Metabolites detected in Streptomyces ambofaciens mycelium after 48 h fermentation

Mycelium of Streptomyces ambofaciens CGMCC 4.1528 was harvested from fermentation cultures at 48 h and extracted with organic solvent for untargeted reverse-phase LC-MS/MS in positive ion mode. The material combines the wild-type strain and a strain overexpressing accA, the alpha subunit of acyl-CoA carboxylase, which makes malonyl- and methylmalonyl-CoA building blocks for fatty acids and polyketides. The list records which compounds were annotated, not how much of each was present.

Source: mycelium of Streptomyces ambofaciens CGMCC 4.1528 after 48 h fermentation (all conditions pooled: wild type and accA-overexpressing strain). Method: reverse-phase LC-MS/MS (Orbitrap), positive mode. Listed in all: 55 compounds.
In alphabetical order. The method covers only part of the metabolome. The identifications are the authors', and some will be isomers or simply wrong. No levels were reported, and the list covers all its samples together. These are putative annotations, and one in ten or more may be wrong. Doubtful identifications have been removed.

1-Methyladenosine; Adenine; Adenosine; Ala-Ala; Anthranilic acid; Biotin; Deoxyadenosine; Diaminopimelic acid; FAD; Ferrioxamine B.
Glu-Ala; Glu-Gln; Glu-Ile; Glu-Pro; Glucosamine; Glucose 1-phosphate; Glutamic acid; Glutamine; Gly-Pro; Ile-Asp.
Ile-Gly; LPE 16:0; Lys-Leu; Maculosin; N-Acetylglutamic acid; N-Acetylmuramic acid; N2-Acetylornithine; NAD+; NADH; NAOrn 15:0/14:0.
NAOrn 15:0/16:0; NAOrn 15:0/17:0; Nicotinamide; Pantothenic acid; PE 14:0_15:0; PE 14:0_16:0; PE 14:0_16:1; PE 15:0_15:0; PE 15:0_16:1; PE 15:0_17:1.
Phe-Pro; Pro-Ala; Pro-Ile; Pro-Phe; Proline; Pyridoxal; Riboflavin; S-Adenosylhomocysteine; S-Adenosylmethionine; Ser-Val.
Thr-Pro; Thymine; Tyr-Pro; Valine; Xanthine.

Several names point to typical actinomycete biology: the hydroxamate siderophore ferrioxamine B, the cell-wall building blocks diaminopimelic acid and N-acetylmuramic acid, and the cyclic dipeptide maculosin. Every ornithine lipid and most phosphatidylethanolamines carry at least one odd-numbered acyl chain such as 15:0 or 17:0, consistent with the branched-chain fatty acids common in Streptomyces membranes. Many short peptides, redox cofactors (NAD+, NADH, FAD) and the FAD precursor riboflavin were also annotated.